Thalamic metabolites in the IDPN tic disorder model of juvenile male Wistar rats

Juvenile male Wistar rats were injected intraperitoneally with 3,3'-iminodipropionitrile (IDPN) or saline once a day for seven days, and the thalamus was analysed by targeted LC-MS/MS. IDPN is a nitrile neurotoxin that induces head twitching and other stereotyped movements and is used as a rodent model of tic disorder. The thalamus relays basal ganglia output back to the cortex within the circuit implicated in tics.

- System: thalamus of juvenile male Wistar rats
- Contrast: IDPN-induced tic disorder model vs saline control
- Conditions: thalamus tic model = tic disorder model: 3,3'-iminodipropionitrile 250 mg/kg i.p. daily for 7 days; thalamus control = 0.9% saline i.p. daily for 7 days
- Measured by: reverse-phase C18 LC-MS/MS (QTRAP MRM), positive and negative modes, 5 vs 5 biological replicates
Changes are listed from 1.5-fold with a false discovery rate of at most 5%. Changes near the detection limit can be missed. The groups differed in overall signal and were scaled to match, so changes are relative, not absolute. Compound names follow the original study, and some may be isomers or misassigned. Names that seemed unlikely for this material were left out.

Of 52 compounds tested, 3 were higher and none lower in “thalamus tic model” than in “thalamus control”.

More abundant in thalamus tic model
- Progesterone; 3x
- Corticosterone; 2.2x
- 11-Dehydrocorticosterone; 1.9x

Three raised compounds lie on one corticosteroid route: progesterone, corticosterone and its inactive 11-keto form, 11-dehydrocorticosterone. Because these hormones come mostly from the adrenal cortex and reach the brain through the circulation and blood retained in the tissue, the change may largely mirror a whole-body stress response to the treatment.